Title: Brain triacylglycerols after monocyte depletion with clodronate liposomes in mouse transient middle cerebral artery occlusion

Adult male mice underwent transient occlusion of the middle cerebral artery, a model of ischemic stroke with reperfusion, and received either clodronate liposomes or control liposomes daily from two days before surgery until the fifth day. Clodronate liposomes are taken up by phagocytes and kill them, depleting blood monocytes that normally infiltrate the injured brain and become macrophages. The perfused ischemic hemisphere was collected five days after occlusion and its triacylglycerols were measured by liquid chromatography and mass spectrometry in positive ion mode.

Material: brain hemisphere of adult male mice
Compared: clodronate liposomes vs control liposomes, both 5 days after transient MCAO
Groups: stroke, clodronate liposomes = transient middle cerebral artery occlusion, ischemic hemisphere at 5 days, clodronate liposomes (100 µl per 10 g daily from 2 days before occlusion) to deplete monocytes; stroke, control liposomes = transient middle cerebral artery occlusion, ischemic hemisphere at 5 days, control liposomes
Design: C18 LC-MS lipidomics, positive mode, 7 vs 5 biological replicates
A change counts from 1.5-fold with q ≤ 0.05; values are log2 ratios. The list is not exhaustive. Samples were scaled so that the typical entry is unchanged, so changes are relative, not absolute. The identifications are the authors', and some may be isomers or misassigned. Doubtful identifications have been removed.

Of 64 compounds tested, none was higher and 9 lower in “stroke, clodronate liposomes” than in “stroke, control liposomes”.

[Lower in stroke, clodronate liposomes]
metabolite	log2 ratio	replicates agreeing
TG 18:0_20:4_22:4	-1.5	7/7
TG 18:0_18:1_20:4	-1.3	7/7
TG 17:0_18:1_22:6	-1.2	7/7
TG 18:0_22:6_22:6	-1.2	7/7
TG 18:0_18:0_22:6	-0.9	7/7
TG 18:1_18:1_22:6	-0.9	7/7
TG 18:0_18:1_22:6	-0.9	7/7
TG 16:0_22:4_22:6	-0.9	7/7
TG 18:1_22:6_22:6	-0.8	7/7

All lower triacylglycerols contain docosahexaenoic acid or arachidonic/adrenic acid, the same polyunsaturated species that rise in the ischemic hemisphere after stroke. For most of them sham-operated brains have lower levels still, so clodronate partly reverses a stroke-induced accumulation. Clodronate also removes other phagocytes and may change lesion size, and stroke animals given control liposomes vary considerably in these lipids, so the reduction cannot be assigned to monocyte-derived macrophages alone.